Metabolites detected in germinated and non-germinated quinoa (Chenopodium quinoa) seed flour

Quinoa seeds were surface-sterilized, hydrated and germinated in the dark at 25°C for 48 h, then freeze-dried and milled into flour. Flour from ungerminated seeds was prepared the same way for comparison. Methanol–water extracts were profiled by targeted liquid chromatography with multiple reaction monitoring, and compounds were identified against an in-house library of reference standards. Germination switches on seed metabolism and is known to raise the phenolic content of grains.

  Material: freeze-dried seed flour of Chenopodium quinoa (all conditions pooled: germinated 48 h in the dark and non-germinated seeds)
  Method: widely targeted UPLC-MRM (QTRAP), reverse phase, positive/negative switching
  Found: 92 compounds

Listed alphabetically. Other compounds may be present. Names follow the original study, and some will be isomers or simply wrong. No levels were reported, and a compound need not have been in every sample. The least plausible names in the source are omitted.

  1-Aminocyclopropanecarboxylic acid
  12,13-DiHOME
  2-Oxobutanoic acid
  5'-Methylthioadenosine
  Adenosine
  Alanine
  AMP
  Anthranilic acid
  Arabinose
  Arginine
  Asparagine
  Aspartic acid
  Azelaic acid
  Betaine
  Caffeic acid
  Campesterol
  cis-Aconitic acid
  Citrulline
  Cycloeucalenol
  Cytidine
  Cytosine
  Deoxyadenosine
  Deoxyguanosine
  Deoxyuridine
  DG 16:0_16:0
  FA 18:1
  FA 18:3
  FAD
  Ferulic acid
  Fructose 1,6-bisphosphate
  Fumaric acid
  GABA
  Glucose 6-phosphate
  Glucose or Tagatose
  Glutamic acid
  Glutamine
  Glutathione
  Glutathione disulfide
  Glyceric acid
  Glycerophosphocholine
  Glycine
  Guanosine
  Histidine
  Indole-3-acetic acid
  Inosine
  Isoquercitrin
  Jasmonic acid
  Kaempferol 3-O-rutinoside
  Leucine or Isoleucine
  Lutein
  Lysine or Glutamine
  Malic acid
  Maltose
  Methionine
  myo-Inositol
  Nicotinamide
  Nicotinic acid
  Nicotinic acid adenine dinucleotide or NAD+
  Ornithine
  Palmitic acid
  Pantothenic acid
  Phenylalanine
  Phosphate
  Phosphocholine
  Phosphoethanolamine
  Pipecolic acid
  Proline
  Pyridoxal 5'-phosphate
  Pyridoxine
  Pyroglutamic acid
  Quercetin
  Raffinose
  Riboflavin
  Rutin
  S-Adenosylmethionine
  Serine
  Stearic acid
  Stigmasterol
  Sucrose
  Syringic acid
  Thiamine
  Threonine
  Trigonelline
  Tryptophan
  Tyrosine
  UDP-glucose or UDP-galactose
  UMP
  Uracil
  Uridine
  Valine
  Vanillic acid
  Xanthosine

Besides amino acids, nucleosides, sugars and organic acids of primary metabolism, the list includes phenolic acids (ferulic, caffeic, syringic and vanillic acids) and flavonol glycosides (rutin, isoquercitrin, kaempferol 3-O-rutinoside), as well as plant sterols (campesterol, stigmasterol, cycloeucalenol). Plant signalling compounds are also present, including indole-3-acetic acid, jasmonic acid and the ethylene precursor 1-aminocyclopropanecarboxylic acid. The list covers germinated and ungerminated flour together, and some entries name two compounds that the method could not tell apart.